**DG 14:0_16:0**

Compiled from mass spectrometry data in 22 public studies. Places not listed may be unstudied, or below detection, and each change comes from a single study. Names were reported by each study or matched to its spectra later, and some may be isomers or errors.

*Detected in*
- blood plasma (Homo sapiens) | 4 studies
- kidney marrow (Danio rerio) | 1 study
- Huh7 cells (Homo sapiens) | 1 study
- HEK293T cells (Homo sapiens) | 1 study
- LIM1215 cells (Homo sapiens) | 1 study
- HEC-1-B cells (Homo sapiens) | 1 study
- N/TERT-1 cells (Homo sapiens) | 1 study
- breast milk (Homo sapiens) | 1 study
- PC-3M cells (Homo sapiens) | 1 study
- MCF-7 cells (Homo sapiens) | 1 study
- MDA-MB-231 cells (Homo sapiens) | 1 study
- milk (Mus musculus) | 1 study
- lung (Mus musculus) | 1 study
- embryonic fibroblasts (Mus musculus) | 1 study
- quadriceps muscle (Mus musculus) | 1 study
- cultured cells (Mycobacterium smegmatis) | 1 study
- cultured cells (Mycolicibacterium smegmatis) | 1 study
- cultured cells (Streptococcus pneumoniae) | 1 study
- backfat (Sus scrofa) | 1 study

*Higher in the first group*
- high-fat diet vs standard diet, wild type [liver of adult male C57BL/6J mice]: quantified only in WT high-fat diet (n=5)
- high-fat diet vs standard diet, NQO1 transgenic [liver of adult male C57BL/6J mice]: quantified only in NQO1-Tg high-fat diet (n=5)
- day 7 thrombopoietin culture vs freshly isolated day 0 [megakaryocytes from bone marrow of C57BL/6J mice]: 2.6-fold (n=3)
- KMT9α siRNA knockdown vs control siRNA (72 h) [human PC-3M prostate cancer cells]: 1.7-fold (n=6)
- high-fat diet vs standard diet, wild type [skeletal muscle of adult male C57BL/6J mice]: quantified only in WT high-fat diet (n=5)
- high-fat diet vs standard diet, NQO1 transgenic [skeletal muscle of adult male C57BL/6J mice]: quantified only in NQO1-Tg high-fat diet (n=5)